# Metabolites annotated in human calcified aortic valve leaflets (reverse-phase LC-MS, negative ion mode)

Aortic valve leaflets were removed during valve replacement surgery from patients whose calcific aortic valve stenosis ranged from mild to severe. The whole valve was cryo-milled and extracted with cold methanol, acetonitrile and water, and the extract was analysed by reverse-phase liquid chromatography with ion mobility and time-of-flight mass spectrometry. Calcific aortic valve stenosis is the most common valve disease in developed countries; the valve cusps thicken, accumulate lipid and gradually mineralise.

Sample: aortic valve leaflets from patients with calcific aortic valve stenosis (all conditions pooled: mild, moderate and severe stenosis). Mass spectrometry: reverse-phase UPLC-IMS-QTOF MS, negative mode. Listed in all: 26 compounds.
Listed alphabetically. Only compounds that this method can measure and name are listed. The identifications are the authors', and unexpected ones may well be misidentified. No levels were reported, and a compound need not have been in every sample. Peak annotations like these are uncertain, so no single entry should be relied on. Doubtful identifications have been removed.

13-HODE
Adrenic acid
Capric acid
Cholesterol sulfate
Docosahexaenoic acid
Docosapentaenoic acid
FA 20:1
FA 20:3
Guanosine
Heptadecanoic acid
Hypoxanthine
Lauric acid
LPC 16:0
LPC 18:0
LPC 18:1
LPC O-18:0
LPC O-18:1
LPE 16:0
LPE 18:0
LPE 18:1
LPE 18:2
LPE 22:6
LPE P-16:0
Myristic acid
Tryptophan
Uric acid

Most of the list is free fatty acids, including the long polyunsaturated docosahexaenoic, docosapentaenoic and adrenic acids, and lysophosphatidylcholines and lysophosphatidylethanolamines, some of them ether-linked or plasmalogen forms. The purine breakdown products hypoxanthine and uric acid appear alongside guanosine, tryptophan and the linoleic acid oxidation product 13-HODE. Names were assigned by accurate mass and predicted fragmentation, so acyl chain positions and exact isomers are tentative.